Primary metabolites in aerial parts of wild-type Arabidopsis thaliana Col-0 seedlings

Shoots of individual 18-day-old Arabidopsis thaliana Col-0 seedlings were grown on sterile Murashige and Skoog agar with 1% sucrose and harvested six hours into the light period. Their polar and semi-polar metabolites were extracted, methoximated and trimethylsilylated, then profiled by gas chromatography time-of-flight mass spectrometry. This method mainly captures sugars, organic acids, amino acids, fatty acids and sterols.

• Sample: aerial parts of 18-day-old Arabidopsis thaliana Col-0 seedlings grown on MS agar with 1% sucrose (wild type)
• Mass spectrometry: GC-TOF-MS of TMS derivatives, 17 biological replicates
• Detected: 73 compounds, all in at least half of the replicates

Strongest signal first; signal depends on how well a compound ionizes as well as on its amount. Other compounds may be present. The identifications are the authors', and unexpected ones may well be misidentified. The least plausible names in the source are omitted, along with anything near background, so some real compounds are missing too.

1. Glucose
2. Fructose
3. Pyroglutamic acid
4. Sucrose
5. Phosphate
6. Serine
7. myo-Inositol
8. Threonic acid
9. Aspartic acid
10. Glutamic acid
11. Succinic acid
12. Fumaric acid
13. Proline
14. Asparagine
15. Palmitic acid
16. Threonine
17. Malic acid
18. Putrescine
19. Glycine
20. Alanine
21. Indole-3-acetonitrile
22. Glycerol 3-phosphate
23. Sinapic acid
24. Lactic acid
25. Glyceric acid
26. Glutamine
27. Ornithine
28. beta-Sitosterol
29. Citric acid
30. Linolenic acid
31. GABA
32. Glucose 6-phosphate
33. Valine
34. Threonic acid 1,4-lactone
35. Arginine
36. Linoleic acid
37. Inositol 1-phosphate
38. beta-Alanine
39. Galactinol
40. Shikimic acid
41. Isoleucine
42. Galactonic acid
43. Phenylalanine
44. Mannose 6-phosphate
45. Threose
46. Ethanolamine
47. Urea
48. Tyramine
49. Lysine
50. Erythritol
51. Xylose
52. Fructose 6-phosphate
53. Campesterol
54. Spermidine
55. Arabinose
56. Ribose
57. Raffinose
58. Stearic acid
59. Methionine
60. Tyrosine
61. Trehalose
62. Threitol
63. Dehydroascorbic acid
64. Homoserine
65. N-Acetylornithine
66. Nicotianamine
67. Uracil
68. AMP
69. Pipecolic acid
70. Lignoceric acid
71. alpha-Tocopherol
72. Glycerol 2-phosphate
73. Homocysteine

Soluble sugars lead the list, with glucose, fructose and sucrose near the top, followed by phosphate, serine and myo-inositol. The seedlings grew on sucrose-containing medium, which may add to the sugar signals. Pyroglutamic acid forms partly from glutamine and glutamate during derivatization, so its rank overstates the native compound.